Metabolites detected in human serum by negative-mode untargeted LC-MS (post-cholecystectomy and control adults)

Serum was collected from adults aged 18 to 65, some of whom had had their gallbladder removed (cholecystectomy) and some with no history of gallbladder removal or biliary disease. The gallbladder stores bile between meals and releases it on feeding, so its removal changes how bile acids circulate between the gut and liver. Metabolites were extracted with cold methanol and profiled by reverse-phase LC-MS in negative ion mode. The list covers both groups together and gives names only, without amounts.

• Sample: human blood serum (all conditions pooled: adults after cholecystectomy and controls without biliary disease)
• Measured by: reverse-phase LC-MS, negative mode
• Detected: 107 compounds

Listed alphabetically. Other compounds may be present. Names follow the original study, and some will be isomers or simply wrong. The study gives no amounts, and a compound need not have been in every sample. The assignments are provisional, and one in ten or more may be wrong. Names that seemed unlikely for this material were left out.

• (4-Methylphenyl)oxidanesulfonic acid
• 1,5-Anhydroglucitol
• 1,7-Dimethyluric acid
• 2-Hydroxy-3-methylbutyric acid
• 2-Hydroxybutyric acid
• 3-Hydroxy-3-methylglutaric acid
• 3-Hydroxybutyric acid
• 3-Hydroxyisovaleric acid
• 3-Methoxy-4-hydroxyphenylglycol sulfate
• 3-Methyl-2-oxobutanoic acid
• 3-Methyl-2-oxovaleric acid
• 3-Methylxanthine
• 4-Hydroxyphenylacetic acid
• 4-Hydroxyphenyllactic acid
• 5-Acetylamino-6-amino-3-methyluracil
• 9,10-DiHOME
• Acesulfame
• Acetaminophen sulfate
• Acetylglycine
• Alanine
• Allantoin
• Androsterone glucuronide
• Arachidic acid
• Arachidonic acid
• Asparagine
• Aspartic acid
• Azelaic acid
• Caprylic acid
• Cholic acid
• cis-Aconitic acid
• Citric acid
• Citrulline
• CMPF
• Deoxycholic acid
• Dimethylglycine
• EPA
• FA 18:2;O2
• FA 22:4
• FA 22:6
• Gluconic acid
• Glutamic acid
• Glutamine
• Glutaric acid
• Glyceric acid
• Glycine
• Glycocholic acid
• Glycodeoxycholic acid
• Histidine
• Hydrocinnamic acid
• Hypoxanthine
• Indole-3-acetic acid
• Indole-3-propionic acid
• Indolelactic acid
• Indoxyl sulfate
• Inosine
• Isoleucine
• Lactic acid
• Lauric acid
• Linoleic acid
• Lithocholic acid 3-sulfate
• LPE 18:1
• LPE 18:2
• Malic acid
• Myristic acid
• N-Acetylasparagine
• N-Acetylneuraminic acid
• N-Acetylserine
• N-Acetylthreonine
• Nonanoic acid
• Oleic acid
• Palmitic acid
• Palmitoleic acid
• Pantothenic acid
• PC 36:3
• PC 36:4
• PC 38:4
• PC 38:5
• PC 40:6
• PE 18:0_18:2
• PE 38:4
• Pentadecanoic acid
• Perfluorooctanesulfonic acid
• Perfluorooctanoic acid
• Phenylacetylglutamine
• Phenyllactic acid
• PI 34:2
• Pipecolic acid
• Pregnenolone sulfate
• Proline
• Pseudouridine
• Pyroglutamic acid
• Sarcosine
• Sebacic acid
• Serine
• Suberic acid
• Taurine
• Tauroursodeoxycholic acid
• Tetradecanedioic acid
• Threonic acid
• Threonine
• Tryptophan
• Undecanedioic acid
• Uric acid
• Uridine
• Urocanic acid
• Valine
• Xanthine

Several bile acids were detected, including free (cholic, deoxycholic), glycine- and taurine-conjugated, and sulfated forms, alongside many free fatty acids, dicarboxylic acids and gut microbial products such as indoxyl sulfate, indole-3-propionic acid and phenylacetylglutamine. Some compounds come from diet, drugs or the environment rather than from human metabolism, for example acesulfame (a sweetener), caffeine breakdown products, acetaminophen sulfate and perfluorinated chemicals (PFOS, PFOA).